PI 16:0_18:3

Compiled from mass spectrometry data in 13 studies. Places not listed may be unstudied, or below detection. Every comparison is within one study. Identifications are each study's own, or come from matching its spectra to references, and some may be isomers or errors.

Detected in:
cultured cells (Candida albicans) | 2 studies
seed (Arabidopsis thaliana) | 1 study
wing (Bombyx mori) | 1 study
seed (Camellia weiningensis) | 1 study
seed (Coffea arabica) | 1 study
hypocotyl (Cucurbita moschata) | 1 study
saliva (Homo sapiens) | 1 study
flower bud (Malus domestica) | 1 study
leaf (Nicotiana tabacum) | 1 study
seedling (Oryza sativa) | 1 study
larva (Thitarodes xiaojinensis) | 1 study
larva (Thitarodes xiaojinensis with Ophiocordyceps sinensis) | 1 study
berry (Vitis vinifera) | 1 study